# Metabolites of Acrophialophora levis mycelium on feather meal and sucrose–nitrate media (reversed-phase LC-MS, positive ion mode)

Acrophialophora levis is a filamentous fungus able to degrade chicken feathers, a keratin-rich poultry waste. Mycelium was harvested after seven days at 40 °C on solid medium containing either feather meal or sucrose plus sodium nitrate as carbon and nitrogen sources. Extracts were analysed by untargeted LC-MS in positive ion mode, and this list combines both growth conditions.

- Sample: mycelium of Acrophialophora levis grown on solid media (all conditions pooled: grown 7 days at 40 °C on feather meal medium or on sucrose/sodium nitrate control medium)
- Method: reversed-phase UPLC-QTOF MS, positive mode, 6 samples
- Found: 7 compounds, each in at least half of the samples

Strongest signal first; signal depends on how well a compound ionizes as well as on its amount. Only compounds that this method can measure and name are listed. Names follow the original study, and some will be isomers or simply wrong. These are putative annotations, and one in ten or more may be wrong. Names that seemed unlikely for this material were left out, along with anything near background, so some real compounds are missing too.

1. Trehalose
2. Ergosterol
3. Malic acid
4. Adenine
5. Phytosphingosine: seen in 4 of 6
6. Pantothenic acid
7. Pyroglutamic acid

Trehalose and ergosterol lead the list; ergosterol is the characteristic membrane sterol of fungi, and trehalose is a typical fungal reserve sugar. Phytosphingosine, a sphingolipid base, is also detected. The mycelium was scraped from solid media, so medium-derived compounds may be present, and names are putative assignments.